Serum metabolites of Holstein heifers compared with younger growing heifers, positive-ion LC-MS

Serum was collected in April, under comfortable conditions, from Holstein heifers of about 16.5 months and from growing heifers of about 7 months on the same farm in Shandong, China. Growing heifers of that age are normally prepubertal, whereas heifers of 16.5 months are of breeding age. Metabolites were profiled by untargeted positive-ion liquid chromatography–mass spectrometry.

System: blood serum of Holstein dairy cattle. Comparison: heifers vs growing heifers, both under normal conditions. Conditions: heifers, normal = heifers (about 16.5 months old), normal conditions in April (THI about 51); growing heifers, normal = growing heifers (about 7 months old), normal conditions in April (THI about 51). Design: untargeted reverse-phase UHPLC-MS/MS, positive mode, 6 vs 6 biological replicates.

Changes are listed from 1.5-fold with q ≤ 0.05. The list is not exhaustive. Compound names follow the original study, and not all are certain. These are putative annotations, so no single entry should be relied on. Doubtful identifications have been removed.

Of 46 compounds tested, 3 were higher and 1 lower in “heifers, normal” than in “growing heifers, normal”.

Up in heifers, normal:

| metabolite | fold change | q |
| --- | --- | --- |
| DG 18:0_18:1 | 15x | 0.01 |
| Progesterone | 2.8x | 0.002 |
| LPC 18:3 | 2x | 0.01 |

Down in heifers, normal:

| molecule | fold change | q |
| --- | --- | --- |
| Biliverdin | 2x | 0.01 |

Progesterone, LPC 18:3 and the diacylglycerol DG 18:0_18:1 are higher in the older heifers, and biliverdin is lower.